**3-Dehydrosphinganine**

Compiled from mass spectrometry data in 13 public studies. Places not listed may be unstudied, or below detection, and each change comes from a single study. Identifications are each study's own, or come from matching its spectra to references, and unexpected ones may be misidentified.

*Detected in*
feces (Homo sapiens): 2 studies
feces (Felis catus): 1 study
HEK293 cells (Homo sapiens): 1 study
Ramos cells (Homo sapiens): 1 study
leukocytes (Homo sapiens): 1 study
MCF-7 cells (Homo sapiens): 1 study
MDA-MB-231 cells (Homo sapiens): 1 study
Panc 10.05 cells (Homo sapiens): 1 study
ISE6 cells (Ixodes scapularis): 1 study
ISE6 cells (Ixodes scapularis with Anaplasma phagocytophilum): 1 study
ISE6 cells (Ixodes scapularis with Borrelia burgdorferi): 1 study
ISE6 cells (Ixodes scapularis with Rickettsia buchneri): 1 study
cecal contents (Mus musculus): 1 study
embryonic fibroblasts (Mus musculus): 1 study
feces (Mus musculus): 1 study
cecal content (Rattus norvegicus): 1 study
cultured cells (Saccharomyces cerevisiae): 1 study
leaf (Vitis vinifera): 1 study

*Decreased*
antibiotic treatment vs untreated [feces of female C57BL/6J mice]: 30-fold (n=8)